**Lipid mediators in human platelet pellets after thrombin stimulation**

Washed platelets from healthy human donors were stimulated with a high dose of thrombin (1 U/ml) for 5 min or left unstimulated. The cells were then pelleted, and the pellet was analysed by targeted LC-MRM for eicosanoids and other oxidized fatty acids. Thrombin activates platelets through protease-activated receptors, which releases arachidonic acid from membrane phospholipids for oxidation by cyclooxygenase-1 and 12-lipoxygenase.

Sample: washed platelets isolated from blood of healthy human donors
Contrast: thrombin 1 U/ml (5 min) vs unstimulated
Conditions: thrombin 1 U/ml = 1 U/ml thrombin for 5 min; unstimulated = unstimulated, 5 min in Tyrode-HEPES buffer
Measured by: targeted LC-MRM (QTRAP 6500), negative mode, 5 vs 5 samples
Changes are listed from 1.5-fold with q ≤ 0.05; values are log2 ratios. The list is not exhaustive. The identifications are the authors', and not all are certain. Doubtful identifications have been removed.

Of 8 compounds tested, 3 were higher and none lower in “thrombin 1 U/ml” than in “unstimulated”.

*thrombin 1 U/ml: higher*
12-HHTrE | +6.2, 5/5 agree
TXB2 | +5.4, 5/5 agree
9-HODE | +1.5, 5/5 agree

The two largest increases, 12-HHTrE and TXB2, both come from the cyclooxygenase-1 and thromboxane synthase route. TXB2 is the stable breakdown product of thromboxane A2, and 12-HHTrE is formed alongside it from the prostaglandin H2 endoperoxide. Because the pellet was separated from the supernatant, released mediators are only partly captured here.